Title: PI 18:0_22:6

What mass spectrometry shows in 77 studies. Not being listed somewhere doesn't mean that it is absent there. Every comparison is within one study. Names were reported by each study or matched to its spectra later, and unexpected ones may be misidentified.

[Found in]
• blood plasma (Homo sapiens) | 7 studies
• blood serum (Homo sapiens) | 6 studies
• liver (Mus musculus) | 6 studies
• heart (Mus musculus) | 6 studies
• blood serum (Mus musculus) | 4 studies
• brain (Mus musculus) | 3 studies
• gastrocnemius muscle (Mus musculus) | 2 studies
• blood plasma (Mus musculus) | 2 studies
• colon (Mus musculus) | 2 studies
• skin (Anas platyrhynchos) | 1 study
• lung (Canis lupus familiaris) | 1 study
• lung (Canis lupus familiaris with Toxocara canis) | 1 study
• semen (Capra hircus) | 1 study
• CHO-K1 cells (Cricetulus griseus) | 1 study
• hindgut (Cyprinus carpio) | 1 study
• hindgut (Cyprinus carpio with Aeromonas hydrophila) | 1 study
• intestinal contents (Cyprinus carpio) | 1 study
• kidney marrow (Danio rerio) | 1 study
• blood (Homo sapiens) | 1 study
• liver (Homo sapiens) | 1 study
• HONE-1 cells (Homo sapiens) | 1 study
• colorectal tumor (Homo sapiens) | 1 study
• breast cancer xenograft (Homo sapiens with Mus musculus) | 1 study
• breast cancer xenograft (Homo sapiens with Mus musculus with Gallus gallus) | 1 study
• HEC-1-B cells (Homo sapiens) | 1 study
• urine (Homo sapiens) | 1 study
• HepG2 cells (Homo sapiens) | 1 study
• OVCAR-8 cells (Homo sapiens) | 1 study
• 786-O cells (Homo sapiens) | 1 study
• cerebral cortex (Homo sapiens) | 1 study
• breast cancer cell lines (Homo sapiens) | 1 study
• striatum (Mus musculus) | 1 study
• cancer-associated adipocytes (Mus musculus) | 1 study
• group 2 innate lymphoid cells (Mus musculus) | 1 study
• BV-2 cells (Mus musculus) | 1 study
• skin wound (Mus musculus) | 1 study
• spleen B cells (Mus musculus) | 1 study
• skeletal muscle (Mus musculus) | 1 study
• skin (Mus musculus) | 1 study
• inguinal white adipose tissue (Mus musculus) | 1 study
• tear fluid (Mus musculus) | 1 study
• C2C12 cells (Mus musculus) | 1 study
• hepatocytes (Mus musculus) | 1 study
• milk (Mus musculus) | 1 study
• liver tumor (Mus musculus) | 1 study
• kidney (Mus musculus) | 1 study
• cerebral cortex (Mus musculus) | 1 study
• macrophages (Mus musculus) | 1 study
• retina (Mus musculus) | 1 study
• colon contents (Mus musculus) | 1 study
• colon contents (Mus musculus with Trichinella spiralis) | 1 study
• hippocampus (Mus musculus) | 1 study
• skeletal muscle satellite cells (Ovis aries) | 1 study
• blood plasma (Sus scrofa) | 1 study
• liver (Sus scrofa) | 1 study

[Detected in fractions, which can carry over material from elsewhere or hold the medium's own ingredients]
• brain, synaptic junctions (Mus musculus) | 1 study
• brain, crude synaptosomal fraction (Rattus norvegicus) | 1 study
• brain, synaptosomes (Rattus norvegicus) | 1 study
• brain, synaptic junctions (Rattus norvegicus) | 1 study

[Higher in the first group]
• ApcMin/+ vs wild type, both on a high-fat diet [blood serum of male mice on a 60% high-fat diet]: 1.7-fold (n=6)
• TOFA (8 h) vs DMSO [SV40 large T-immortalized mouse embryonic fibroblasts]: 2.6-fold (n=3)
• TOFA plus erastin vs erastin alone (8 h) [SV40 large T-immortalized mouse embryonic fibroblasts]: 2.5-fold (n=3)
• Rhein hydrogel vs vehicle [biofilm-infected diabetic skin wound tissue of C57BL/6J mice]: 1.8-fold (n=3)

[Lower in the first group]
• chick CAM engraftment vs ex vivo slice culture, day 9 [human primary triple-negative breast cancer patient-derived xenograft tumour tissue]: 1.6-fold (n=3)
• day 9 vs day 2 on chick CAM, fresh fragments [human primary triple-negative breast cancer patient-derived xenograft tumour tissue]: 2.1-fold (n=3)
• day 9 vs day 2 of ex vivo slice culture [human primary triple-negative breast cancer patient-derived xenograft tumour tissue]: 2.2-fold (n=3)
• pre-IBD (high-fat diet plus antibiotics) vs healthy control [colon tissue of mice]: 1.6-fold (n=6)
• four weeks of swimming exercise vs sedentary [heart tissue of C57BL/6J mice]: 1.7-fold (n=5)
• ischemia-reperfusion injury (45 days) vs uninjured, aged mice [kidneys of male C57BL/6J mice]: 2.4-fold (n=3)
• aged (12 months) vs young (8 weeks), both after ischemia-reperfusion injury [kidneys of male C57BL/6J mice]: 1.6-fold (n=3)
• MMD knockout vs non-targeting control [human OVCAR-8 ovarian carcinoma cells]: 1.5-fold (n=3)
• embryonic day 21 vs embryonic day 15 [skin of female Yulin black duck embryos]: 4.1-fold (n=6)